# PC 33:1

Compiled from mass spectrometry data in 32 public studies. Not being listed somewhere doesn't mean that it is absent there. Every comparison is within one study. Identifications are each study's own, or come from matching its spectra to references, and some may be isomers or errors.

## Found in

* blood plasma (Homo sapiens) [6 studies]
* blood serum (Homo sapiens) [5 studies]
* liver (Mus musculus) [3 studies]
* heart (Mus musculus) [2 studies]
* wing (Bombyx mori) [1 study]
* blood serum (Bos taurus) [1 study]
* young adult (Caenorhabditis elegans) [1 study]
* whole organism (Caenorhabditis elegans) [1 study]
* kidney marrow (Danio rerio) [1 study]
* whole adult fly (Drosophila melanogaster) [1 study]
* peripheral blood mononuclear cells (Homo sapiens) [1 study]
* HL-60 cells (Homo sapiens) [1 study]
* skeletal muscle (Homo sapiens) [1 study]
* neuroblastoma PDX-derived organoid cells (Homo sapiens) [1 study]
* breast milk (Homo sapiens) [1 study]
* esophageal squamous cell carcinoma cells (Homo sapiens) [1 study]
* gastrocnemius muscle (Mus musculus) [1 study]
* hepatocytes (Mus musculus) [1 study]
* brown adipose tissue (Mus musculus) [1 study]
* alveolar macrophages (Mus musculus) [1 study]